Water-soluble metabolites of Sulfitobacter sp. CB-D in acetate medium at subculture

Sulfitobacter sp. CB-D is a marine Roseobacter-clade lysogen whose prophage shows no detectable spontaneous induction. Cells pre-adapted to a defined marine medium with acetate as the sole organic carbon source were collected on filters immediately after subculture and quenched in acidic acetonitrile-methanol-water. The extracts were analysed by reversed-phase LC-MS in negative ion mode against a library of central carbon metabolites.

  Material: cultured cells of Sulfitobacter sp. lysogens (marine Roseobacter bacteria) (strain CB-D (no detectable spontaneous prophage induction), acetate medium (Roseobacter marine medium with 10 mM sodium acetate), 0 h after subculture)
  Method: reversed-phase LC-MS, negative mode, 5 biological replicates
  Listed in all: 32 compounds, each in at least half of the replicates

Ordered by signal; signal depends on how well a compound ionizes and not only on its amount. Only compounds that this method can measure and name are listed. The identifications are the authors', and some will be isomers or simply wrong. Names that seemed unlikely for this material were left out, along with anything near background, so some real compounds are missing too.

{"Compound": "Malic acid", "Detected in": "5/5"}
{"Compound": "Glutamic acid", "Detected in": "5/5"}
{"Compound": "N-Acetylglutamic acid", "Detected in": "5/5"}
{"Compound": "3-Phosphoglyceric acid", "Detected in": "5/5"}
{"Compound": "Glutathione disulfide", "Detected in": "5/5"}
{"Compound": "Glutamine", "Detected in": "5/5"}
{"Compound": "Alanine", "Detected in": "5/5"}
{"Compound": "Hexose phosphate", "Detected in": "5/5"}
{"Compound": "Carbamoylaspartic acid", "Detected in": "5/5"}
{"Compound": "FAD", "Detected in": "5/5"}
{"Compound": "UDP-N-acetylglucosamine", "Detected in": "5/5"}
{"Compound": "UDP-glucose", "Detected in": "5/5"}
{"Compound": "N-Acetylglutamine", "Detected in": "5/5"}
{"Compound": "NAD+", "Detected in": "5/5"}
{"Compound": "Ribose phosphate", "Detected in": "5/5"}
{"Compound": "UDP", "Detected in": "5/5"}
{"Compound": "IMP", "Detected in": "5/5"}
{"Compound": "Deoxyribose phosphate", "Detected in": "5/5"}
{"Compound": "Sedoheptulose 7-phosphate", "Detected in": "5/5"}
{"Compound": "UMP", "Detected in": "5/5"}
{"Compound": "Ophthalmic acid", "Detected in": "5/5"}
{"Compound": "NADH", "Detected in": "5/5"}
{"Compound": "dAMP", "Detected in": "5/5"}
{"Compound": "NADP+", "Detected in": "5/5"}
{"Compound": "N-Acetylglucosamine 1-phosphate", "Detected in": "5/5"}
{"Compound": "6-Phosphogluconic acid", "Detected in": "5/5"}
{"Compound": "3-Sulfolactic acid", "Detected in": "5/5"}
{"Compound": "N-Acetylornithine", "Detected in": "5/5"}
{"Compound": "Adenosine 5'-phosphosulfate", "Detected in": "5/5"}
{"Compound": "AICAR", "Detected in": "4/5"}
{"Compound": "Shikimate 3-phosphate", "Detected in": "5/5"}
{"Compound": "Xanthosine 5'-monophosphate", "Detected in": "3/5"}

Malate and glutamate stand far above the other metabolites. Malate is a TCA cycle intermediate and a product of acetate assimilation through either the glyoxylate shunt or the ethylmalonyl-CoA pathway. Nucleotide sugars, redox cofactors and sugar phosphates of glycolysis and the pentose phosphate pathway make up much of the rest of the list.